Metabolites detected in uninfected wild-type Arabidopsis thaliana leaves by positive-mode LC-MS

Leaves of 5-6-week-old wild-type Arabidopsis plants were collected at the moment of inoculation with the necrotrophic fungus Botrytis cinerea, before any infection could develop. They serve as the baseline of a time course comparing wild type with a mutant lacking the chromatin remodeller INO80. Metabolites were extracted in aqueous methanol and profiled by untargeted reverse-phase LC-MS/MS in positive ion mode.

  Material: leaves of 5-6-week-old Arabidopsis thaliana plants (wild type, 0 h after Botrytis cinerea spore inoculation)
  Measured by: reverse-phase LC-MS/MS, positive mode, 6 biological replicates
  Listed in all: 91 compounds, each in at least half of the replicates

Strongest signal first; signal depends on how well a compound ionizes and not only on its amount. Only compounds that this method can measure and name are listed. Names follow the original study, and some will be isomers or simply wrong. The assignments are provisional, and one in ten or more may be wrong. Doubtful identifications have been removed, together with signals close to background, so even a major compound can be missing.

1. 8-Methylsulfinyloctyl isothiocyanate
2. Sulforaphane
3. Adenosine
4. Choline
5. Spermidine
6. Agmatine
7. 1-Isothiocyanato-6-(methylsulfinyl)hexane
8. Isoleucine
9. Tyrosine
10. Valine
11. LPC 18:3
12. Glutamic acid
13. Phosphocholine
14. Pantothenic acid
15. LPC 18:2
16. Proline
17. Glutamine
18. Kaempferitrin
19. Phytosphingosine
20. Arginine
21. Nicotinic acid
22. Tryptophan
23. Spermine
24. 9-OxoOTrE
25. Riboflavin
26. Dehydroascorbic acid
27. Pheophorbide A
28. Ascorbigen
29. Pyridoxal
30. LPC 16:0
31. Val-Leu
32. Nicotinamide
33. Pipecolic acid
34. Glycerophosphocholine
35. Phe-Leu
36. Sinapic acid
37. Indole-3-carboxaldehyde
38. 2-Aminoadipic acid
39. AMP
40. Leu-Pro
41. Ala-Val
42. Ile-Ile
43. Ile-Leu
44. Guanosine
45. Threonine
46. Sedoheptulose
47. 12-OPDA
48. Asparagine
49. Uracil
50. Ala-Leu
51. Leu-Val
52. Phe-Pro
53. Asn-Val
54. Ala-Ile
55. Gln-Phe
56. Arg-Leu
57. 5'-Methylthioadenosine
58. 13-OxoODE
59. Val-Phe
60. Indole-3-carboxylic acid
61. Ile-Phe
62. LPE 18:2
63. Ile-Val
64. Aspartic acid
65. Ile-Ala
66. LPC 18:1
67. Tyr-Leu
68. Gly-Leu
69. Ala-Phe
70. Cytosine
71. S-Methylmethionine
72. Lysine
73. Asn-Leu
74. Jasmonic acid
75. Glu-Leu
76. Phe-Val
77. Serine
78. Hypoxanthine
79. Asp-Phe
80. Phe-Ala
81. Oxindole-3-acetic acid
82. Histidine
83. Leu-Ala
84. Phe-Phe
85. Leu-Gly
86. Gly-Phe
87. MG 16:0
88. Pro-Val
89. Phe-Gly
90. Leu-Ile
91. 4-Hydroxycinnamic acid

The two strongest signals are methylsulfinylalkyl isothiocyanates, 8-methylsulfinyloctyl isothiocyanate and sulforaphane, and the 6-methylsulfinylhexyl homologue is also detected. These form when myrosinase hydrolyses the aliphatic glucosinolates that dominate Arabidopsis leaves, which can happen as tissue is ground. Polyamines (spermidine, agmatine, spermine), choline and its phospholipid derivatives, and free amino acids are also prominent, and because ionization efficiency differs between compounds, signal rank is not a direct measure of amount.